# Metabolite changes after NF2 knockout in NCI-H2452 human pleural mesothelioma cells

NF2 encodes merlin, a tumour suppressor that acts upstream in Hippo signalling. When merlin is lost, the transcriptional coactivator YAP becomes active. NF2 was disrupted by CRISPR–Cas9 with one guide RNA in NCI-H2452 mesothelioma cells, and these cells were compared with cells carrying a control guide using untargeted HILIC LC-MS/MS of cell extracts.

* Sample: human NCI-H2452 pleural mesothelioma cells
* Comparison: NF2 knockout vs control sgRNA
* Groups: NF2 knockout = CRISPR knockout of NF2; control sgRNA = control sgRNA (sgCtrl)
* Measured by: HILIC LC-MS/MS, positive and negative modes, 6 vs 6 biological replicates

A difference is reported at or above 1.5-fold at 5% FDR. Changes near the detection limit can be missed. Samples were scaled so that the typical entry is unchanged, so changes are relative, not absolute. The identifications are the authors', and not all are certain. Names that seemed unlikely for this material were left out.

Of 78 compounds compared, 11 were higher and 1 lower in “NF2 knockout” than in “control sgRNA”.

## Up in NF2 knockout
* N-Acetylaspartic acid | 3.1x, 6/6 agree
* CAR 2:0 | 2.5x, 6/6 agree
* Glycerophosphocholine | 2.5x, 6/6 agree
* N-Acetylglucosamine 6-phosphate | 2x, 6/6 agree
* N-Acetylglutamic acid | 1.9x, 6/6 agree
* Proline | 1.8x, 6/6 agree
* PS 18:0_18:1 | 1.8x, 5/6 agree
* Carnitine | 1.7x, 6/6 agree
* CAR 18:1 | 1.6x, 6/6 agree
* myo-Inositol | 1.6x, 6/6 agree
* LPA 16:0 | 1.6x, 6/6 agree

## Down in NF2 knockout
* Arachidonic acid | 1.9x, 6/6 agree

Most of the changed metabolites rise in the knockout cells. They include N-acetylaspartic acid, acetylcarnitine and free carnitine, glycerophosphocholine, N-acetylglucosamine 6-phosphate and N-acetylglutamic acid, while arachidonic acid falls. The knockout population comes from a single guide RNA, so effects specific to that cell population cannot be separated from loss of NF2 itself.